== Small molecules released by Providencia stuartii ATCC 25827 into saline ==

Providencia stuartii is a common colonizer of long-term urinary catheters. In this study it was classed as enhancing the urease activity of Proteus mirabilis, whose urease drives catheter encrustation. Cells grown to mid-log phase were pelleted, resuspended in saline and incubated for 90 minutes with aeration. The liquid was then passed through 0.22 µm and 3 kDa filters to collect small molecules in the cell-free supernatant.

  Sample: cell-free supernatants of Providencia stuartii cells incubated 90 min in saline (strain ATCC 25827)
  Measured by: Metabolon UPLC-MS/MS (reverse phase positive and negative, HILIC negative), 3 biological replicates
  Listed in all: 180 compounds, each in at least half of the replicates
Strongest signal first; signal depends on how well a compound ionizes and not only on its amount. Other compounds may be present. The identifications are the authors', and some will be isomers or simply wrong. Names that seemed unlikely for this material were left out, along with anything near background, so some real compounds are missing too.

  Isoleucine
  Valine
  Ketoleucine
  Glutamic acid
  Lysine
  2-Oxoarginine (tentative)
  Betaine
  Alanine
  Pyroglutamic acid
  Succinic acid
  Phenylpyruvic acid
  Proline
  Threonine
  Arginine
  Leucine
  Choline
  Methionine
  3-Methyl-2-oxovaleric acid
  4-Hydroxyphenylpyruvic acid
  Methionine sulfoxide
  2-Oxoglutaric acid
  Imidazoleacetic acid
  Fumaric acid
  Adenine
  Lactic acid
  Indole-3-carboxaldehyde
  4-Guanidinobutanoic acid
  2-Hydroxyglutaric acid
  2-Piperidone
  Sulfate (tentative)
  Putrescine
  Heptanoic acid
  Malic acid
  N-Acetylputrescine
  Phenylalanine
  Tryptophan
  Glycine
  2,4-Dihydroxybutanoic acid
  Glutamine
  Trehalose
  Pipecolic acid
  Nicotinic acid
  Aconitic acid
  Cyclo(His-Pro)
  Citric acid
  Uracil
  N-Acetylserine
  Cytosine
  Cyclo(Leu-Pro)
  3-Methyl-2-oxobutanoic acid
  Oxalic acid
  Benzoic acid
  Histidine
  Cyclo(Phe-Pro)
  Xanthine
  Isovaleric acid
  Citrulline
  Cyclo(Pro-Tyr)
  Cyclo(Gly-Pro)
  3-Amino-2-piperidone
  Glyceric acid
  N1-Acetylspermidine or N8-Acetylspermidine
  Hypoxanthine
  Phosphocholine
  Gly-Val
  4-Hydroxybenzaldehyde
  Phenylacetic acid
  Asparagine
  Spermidine
  Guanine
  Malonic acid
  Cyclo(His-Pro) (tentative)
  Adenosine
  Tyrosine
  3-Hydroxy-3-methylglutaric acid
  2-Pyrrolidinone
  Pantothenic acid
  Urocanic acid
  N1,N8-Diacetylspermidine (tentative)
  Indole-3-acetic acid
  2-Oxoglutaramic acid (tentative)
  Orotic acid
  N-Acetylaspartic acid
  Erythronic acid (tentative)
  O-Acetylhomoserine
  3-Indoleglyoxylic acid
  myo-Inositol
  4-Hydroxyphenylacetic acid
  2-Methylcitric acid or Homocitric acid
  Cyclo(Phe-Pro) (tentative)
  2-Hydroxy-3-methylbutyric acid
  Ile-Gly
  Thiamine
  N-Acetylglutamic acid
  Arabonic acid or Xylonic acid
  Butyric acid or Isobutyric acid
  N-Acetylthreonine
  Creatinine
  Thymine
  Ribonic acid
  Mannitol or Sorbitol
  Indole-3-carboxylic acid
  Kynurenic acid
  Agmatine
  Cyclo(Pro-Tyr) (tentative)
  Spermine
  N-Acetylisoleucine
  Alanyl-glutamyl-meso-diaminopimelic acid
  3,4-Dihydroxybutyric acid
  N2-Acetylornithine
  Uridine
  N-Acetylasparagine
  N-Acetylarginine
  N-Acetylalanine
  Phosphoethanolamine
  N-Acetylleucine
  Phenyllactic acid
  Creatine
  N-Formylanthranilic acid
  Threonic acid
  trans-4-Hydroxyproline
  7-Methylguanine
  Isobutyrylglycine
  N-Acetylphenylalanine
  Methylsuccinic acid
  Pantoic acid
  Pro-Gly
  N-Acetylmethionine sulfoxide
  Mevalonic acid
  Isovalerylglycine
  gamma-Glu-Gln
  Tyrosol
  N-Acetylglutamine
  Citraconic acid or Glutaconic acid
  Imidazolelactic acid
  N6-Acetyllysine
  Cytidine
  Homocitrulline
  N5-Acetylornithine
  N-Formylmethionine
  Guanidoacetic acid
  Fructoselysine
  Dihydrouridine
  N-Carbamoylalanine
  gamma-Glu-Glu
  Deoxycarnitine
  N-Acetylmethionine
  Kynurenine
  Pseudouridine
  N-Acetyltyrosine
  Saccharopine
  N-Acetylvaline
  Phosphoenolpyruvic acid
  4-Hydroxyphenyllactic acid
  N-Acetylhistidine
  Mannonic acid (tentative)
  Cysteic acid
  N-Acetylglucosamine or N-Acetylgalactosamine
  gamma-Glu-Leu
  Pyridoxamine
  Phosphoserine
  Glutaric acid
  Dihydroorotic acid
  Methionine sulfone
  N-Acetylmuramic acid
  Nicotinamide riboside
  Xanthosine
  gamma-Glu-Ile (tentative)
  3-Hydroxyhexanoic acid
  Thioproline
  Pterin
  NAD+
  Glycerol 3-phosphate
  Leu-Gly
  N2-Acetyllysine
  Thymidine
  N6-Methyladenosine
  Cyclo(Gly-Phe)
  Indolelactic acid
  Phe-Gly

Ketoleucine ranks near the top, alongside phenylpyruvic, 4-hydroxyphenylpyruvic and 3-methyl-2-oxovaleric acids. This pattern fits the amino acid deaminase activity shared by Providencia and Proteus. Part of the amino acid pool may be residual growth medium.